Title: Polar metabolites detected in positive-ion LC-MS/MS of Clinacanthus nutans leaf extract fractions

Dried Clinacanthus nutans leaves were extracted with ethanol, and the extract was fractionated with solvents of increasing polarity, from n-hexane to water. The polar phase of a methanol/water/methyl tert-butyl ether partition of each fraction was run on reversed-phase LC-MS/MS in positive-ion mode. Compounds were annotated by matching spectra to reference databases, and the names from all fractions are listed together.

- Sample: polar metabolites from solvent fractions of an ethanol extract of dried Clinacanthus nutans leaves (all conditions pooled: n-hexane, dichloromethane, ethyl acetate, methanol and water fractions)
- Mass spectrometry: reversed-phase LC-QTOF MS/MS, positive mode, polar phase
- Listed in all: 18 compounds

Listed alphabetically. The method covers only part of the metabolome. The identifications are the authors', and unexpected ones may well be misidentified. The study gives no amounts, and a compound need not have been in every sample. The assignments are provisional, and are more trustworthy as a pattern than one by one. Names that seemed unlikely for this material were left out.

4-Hydroxycinnamic acid; Adenosine; Asparagine; Betaine; Choline; Guanine; Isoleucine; Isoschaftoside; Isovitexin; Leucine; Nicotinamide; Nicotinic acid; Pantothenic acid; Phenylalanine; Proline; Tryptophan; Tyrosine.
Valine.

Most annotations are primary metabolites: free amino acids, nucleobases and nucleosides, B vitamins (nicotinamide, nicotinic acid, pantothenic acid), and the osmolyte betaine with its precursor choline. The C-glycosyl flavones isovitexin and isoschaftoside are also detected in this ionization mode.